PG 35:1

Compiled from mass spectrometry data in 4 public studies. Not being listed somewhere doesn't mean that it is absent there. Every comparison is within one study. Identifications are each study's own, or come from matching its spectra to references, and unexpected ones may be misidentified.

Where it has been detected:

- heart left ventricle (Homo sapiens); 1 study
- esophageal squamous cell carcinoma cells (Homo sapiens); 1 study
- cultured cells (Mycolicibacterium smegmatis); 1 study
- cultured cells (Sulfitobacter sp.); 1 study

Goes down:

- Mycolicibacterium smegmatis mc2 155 cells grown to mid-log phase in 7H9 medium | patA deletion vs wild type | 2.4-fold (n=6)